Metabolites in roots of wild-type hybrid aspen (Populus tremula × P. tremuloides) before stress treatment

Roots of potted wild-type hybrid aspen (clone T89), grown for four weeks in peat and perlite under long days, were harvested eight hours after dawn before any stress treatment began. Small polar and non-polar metabolites were extracted, chemically derivatized and profiled by gas chromatography–mass spectrometry.

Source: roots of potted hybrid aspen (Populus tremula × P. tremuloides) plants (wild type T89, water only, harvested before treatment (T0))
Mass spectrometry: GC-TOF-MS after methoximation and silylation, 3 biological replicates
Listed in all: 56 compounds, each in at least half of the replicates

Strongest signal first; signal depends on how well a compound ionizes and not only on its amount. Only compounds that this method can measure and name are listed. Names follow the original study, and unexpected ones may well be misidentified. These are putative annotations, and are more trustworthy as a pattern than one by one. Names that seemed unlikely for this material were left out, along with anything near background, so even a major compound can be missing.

rank	metabolite	detected_in
1	Threonic acid	3/3
2	Sucrose	3/3
3	Pyroglutamic acid	3/3
4	Aspartic acid	3/3
5	Serine	3/3
6	Xylose	3/3
7	Salicortin	3/3
8	Lactic acid	3/3
9	Trehalose	3/3
10	Threonine	3/3
11	Phosphate	3/3
12	Glutamine	3/3
13	Benzoic acid	3/3
14	Dehydroascorbic acid	3/3
15	Glucaric acid	3/3
16	Isocitric acid	3/3
17	Isoleucine	3/3
18	Valine	3/3
19	Fumaric acid	3/3
20	Malic acid	3/3
21	Shikimic acid	3/3
22	Citrulline	2/3
23	Fructose	3/3
24	myo-Inositol	3/3
25	Glucose	3/3
26	Ethanolamine	3/3
27	3-Hydroxy-3-methylglutaric acid	3/3
28	Tryptophan	3/3
29	Cysteine	3/3
30	Palmitic acid	3/3
31	Catechin	3/3
32	Salicin	3/3
33	Linoleic acid	3/3
34	beta-Sitosterol	3/3
35	Lauric acid	3/3
36	trans-Aconitic acid	3/3
37	GABA	3/3
38	Fructose 6-phosphate	3/3
39	Glucose 6-phosphate	3/3
40	Tremulacin	3/3
41	4-Hydroxybenzoic acid	3/3
42	1,5-Anhydroglucitol	3/3
43	Ribose	3/3
44	Glycine	3/3
45	2-Oxoglutaric acid	3/3
46	Maltotriose	3/3
47	Caffeic acid	3/3
48	Alanine	3/3
49	Succinic acid	3/3
50	Asparagine	3/3
51	Galactinol	3/3
52	Citramalic acid	3/3
53	Mannitol	3/3
54	Proline	3/3
55	Sorbitol 6-phosphate	3/3
56	Histidine	3/3

Sucrose, threonic acid and pyroglutamic acid are among the strongest signals. Pyroglutamic acid can form from glutamine and glutamate during sample derivatization. Salicortin, salicin and tremulacin are salicinoid phenolic glycosides characteristic of poplars and aspens, and all three are detected here.